## Stems versus bracts of Ephedra monosperma at the first developmental stage

This page compares green stems with cone bracts of wild Ephedra monosperma, both collected in late May in Qinghai, China. Extracts were analysed by targeted LC-MS/MS. The stems are the commercial source of ephedrine alkaloids, which are made from phenylalanine.

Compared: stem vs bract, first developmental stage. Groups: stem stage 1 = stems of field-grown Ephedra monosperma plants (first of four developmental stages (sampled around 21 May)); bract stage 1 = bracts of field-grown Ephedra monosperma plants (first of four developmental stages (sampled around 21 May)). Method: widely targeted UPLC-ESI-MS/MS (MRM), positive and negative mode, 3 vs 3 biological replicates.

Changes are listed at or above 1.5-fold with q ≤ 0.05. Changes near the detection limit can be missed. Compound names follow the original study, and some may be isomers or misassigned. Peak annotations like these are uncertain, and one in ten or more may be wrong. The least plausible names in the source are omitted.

Of 24 compounds tested, 8 were higher and 11 lower in “stem stage 1” than in “bract stage 1”.

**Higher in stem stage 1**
molecule	fold change	consistent replicates
Methylephedrine	31×	3/3
Ephedrine	16×	3/3
Zeatin	5.5×	3/3
Pyridoxamine	3.4×	3/3
Trigonelline	2.9×	3/3
Tyramine (tentative)	2.4×	3/3
Feruloylputrescine	1.8×	3/3
Dihydrozeatin riboside	1.7×	3/3

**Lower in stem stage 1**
compound	fold change	consistent replicates
Indole-3-acetic acid	37×	3/3
Phosphoethanolamine	29×	3/3
Tryptamine	14×	3/3
Allantoin	9.2×	3/3
Pipecolic acid	5.8×	3/3
Cadaverine	3.2×	3/3
Nicotianamine	2.4×	3/3
2-Aminobutyric acid	2.3×	3/3
cis-Zeatin riboside	1.9×	3/3
N-Acetylputrescine	1.7×	3/3

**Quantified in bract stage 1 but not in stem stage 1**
molecule	replicates detected
Oxindole-3-acetic acid	3/3

Methylephedrine and ephedrine are far higher in stems than in bracts, as is the cytokinin zeatin. In contrast, indole-3-acetic acid, tryptamine and phosphoethanolamine are much higher in bracts, and oxindole-3-acetic acid was not detected in stems. Several indole compounds related to auxin therefore lean towards the bracts.